# Metabolites detected in Hu sheep ewe plasma by negative-mode reverse-phase LC-MS

Blood plasma was collected from Hu sheep ewes, a prolific Chinese breed, that had been grouped by the litter size of their previous lambing into high-fertility (three or more lambs) and low-fertility (single lamb) animals. Samples were taken during pregnancy, after lambing when colostrum appeared, and at the first estrus after weaning, with all animals on the same diet. Small molecules were extracted with acetonitrile–methanol and analysed by untargeted reverse-phase LC-MS in negative ion mode. This page lists the compounds identified across all samples together.

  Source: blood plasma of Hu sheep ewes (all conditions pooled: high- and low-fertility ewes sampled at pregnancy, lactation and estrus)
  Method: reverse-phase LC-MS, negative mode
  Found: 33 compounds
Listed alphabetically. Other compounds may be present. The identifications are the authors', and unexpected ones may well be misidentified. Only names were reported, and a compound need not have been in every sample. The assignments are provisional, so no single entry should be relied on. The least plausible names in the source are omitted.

  15-Methylpalmitic acid
  2-Hydroxyisobutyric acid
  2-Methylbutyric acid
  3-Hydroxydecanoic acid
  3-Methyl-2-oxobutanoic acid
  [4-(7-Hydroxy-3,4-dihydro-2H-chromen-3-yl)phenyl] hydrogen sulfate
  Allantoin
  Aspartic acid
  Creatinine
  FA 22:5
  Glutamine
  Glutaric acid
  Guanidoacetic acid
  Guanosine
  Hydroquinone sulfate
  Hydroxyisocaproic acid
  Indole-3-propionic acid
  Isoleucine
  Isovaleric acid
  Leucine
  LPE 16:1
  Lysine
  Malic acid
  Ornithine
  PC 16:0_20:4
  PE 16:0_20:4
  PE 18:0_18:2
  Phenyl glucuronide
  Phenylacetic acid
  Phenyllactic acid
  PI 18:0_20:4
  Proline
  Sulfate

Several of the compounds are typical products of gut microbial fermentation, including branched short-chain acids such as 2-methylbutyric and isovaleric acid, and aromatic compounds such as phenylacetic acid, indole-3-propionic acid and equol sulfate. Equol is formed by microbes from plant isoflavones in forage, so it reflects diet as well as host metabolism. The lipids identified include phospholipids carrying arachidonate (20:4).